**Bile acids in stool from healthy human adults at baseline**

Healthy adults recruited as controls in a longitudinal study of irritable bowel syndrome gave stool samples at home, and this page covers the first collection. Fecal water was extracted and a targeted panel of five unconjugated bile acids was measured by reversed-phase liquid chromatography–mass spectrometry in negative mode. The liver makes cholic and chenodeoxycholic acid (primary bile acids), and gut bacteria convert them to deoxycholic, lithocholic and ursodeoxycholic acid (secondary bile acids).

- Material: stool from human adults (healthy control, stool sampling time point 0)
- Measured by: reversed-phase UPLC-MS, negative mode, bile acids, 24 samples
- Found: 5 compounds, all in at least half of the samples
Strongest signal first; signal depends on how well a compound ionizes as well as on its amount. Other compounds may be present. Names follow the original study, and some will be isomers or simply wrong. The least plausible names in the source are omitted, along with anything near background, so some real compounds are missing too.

Deoxycholic acid; Lithocholic acid; Ursodeoxycholic acid; Chenodeoxycholic acid; Cholic acid.

Deoxycholic acid, the bacterial 7α-dehydroxylation product of cholic acid, gives by far the strongest signal, followed by lithocholic acid, the corresponding product of chenodeoxycholic acid. The two primary bile acids give the weakest signals, as expected when most bile reaching the colon has been transformed by the microbiota. These are each compound's share of the summed signal of a five-compound panel, so they rank signals rather than give absolute concentrations.